Title: Lipid changes from adding TOFA to erastin-treated mouse embryonic fibroblasts (positive-mode lipidomics)

SV40 large T-immortalized mouse embryonic fibroblasts were treated for 8 h with erastin, either alone or combined with TOFA. Erastin induces ferroptosis by blocking cystine uptake through system xc− and depleting glutathione. TOFA inhibits acetyl-CoA carboxylase and so cuts the supply of newly synthesized fatty acids, the same step that AMPK restrains under energy stress.

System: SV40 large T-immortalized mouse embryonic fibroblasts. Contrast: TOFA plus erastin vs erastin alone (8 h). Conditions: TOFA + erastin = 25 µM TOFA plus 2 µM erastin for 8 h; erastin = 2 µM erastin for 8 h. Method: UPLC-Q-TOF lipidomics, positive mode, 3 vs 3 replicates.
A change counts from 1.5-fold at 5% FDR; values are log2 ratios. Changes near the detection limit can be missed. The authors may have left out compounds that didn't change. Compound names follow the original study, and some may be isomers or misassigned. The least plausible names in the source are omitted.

Of 36 compounds compared, 1 was higher and 32 lower in “TOFA + erastin” than in “erastin”.

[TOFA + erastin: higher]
compound	log2_fold_change	same_direction_in	q
LPE 16:0	+0.7	3/3	0.0001

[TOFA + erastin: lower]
molecule	log2_fold_change	same_direction_in	q
TG 52:5	-3.0	3/3	3e-09
TG 54:6	-2.8	3/3	3e-08
TG 46:2	-2.8	3/3	1e-08
TG 48:2	-2.8	3/3	1e-08
TG 50:3	-2.8	3/3	4e-08
TG 46:1	-2.8	3/3	1e-08
TG 52:4	-2.6	3/3	3e-08
TG 48:3	-2.6	3/3	2e-08
TG 56:8	-2.4	3/3	2e-08
TG 54:5	-2.3	3/3	3e-08
DG 32:1	-2.3	3/3	1e-06
TG 60:11	-2.2	3/3	3e-08
TG 56:7	-2.2	3/3	4e-08
DG 32:0	-2.2	3/3	3e-08
TG 50:2	-2.0	3/3	1e-07
TG 56:6	-1.8	3/3	1e-07
TG 52:3	-1.8	3/3	2e-07
DG 34:1	-1.6	3/3	7e-07
PG 16:0_18:1	-1.6	3/3	2e-07
TG 50:1	-1.6	3/3	6e-07
TG 54:4	-1.5	3/3	3e-07
TG 52:2	-1.5	3/3	1e-06
Cer 18:1;O2/24:0	-1.4	3/3	6e-06
TG 58:7	-1.4	3/3	2e-06
DG 36:2	-1.3	3/3	9e-07
TG 54:3	-1.2	3/3	6e-06
PC 32:2	-1.2	3/3	1e-06
DG 36:1	-1.0	3/3	1e-05
Cer 18:2;O2/16:0	-0.9	3/3	1e-05
PE P-16:0_22:6	-0.8	3/3	2e-05
HexCer 18:1;O2/16:0	-0.7	3/3	4e-05
PC 32:1	-0.7	3/3	6e-05

Adding TOFA lowers nearly all triacylglycerol and diacylglycerol species, several of them five- to eight-fold. Short-chain phosphatidylcholines, ceramides and a hexosylceramide are also reduced. LPE 16:0 rises slightly.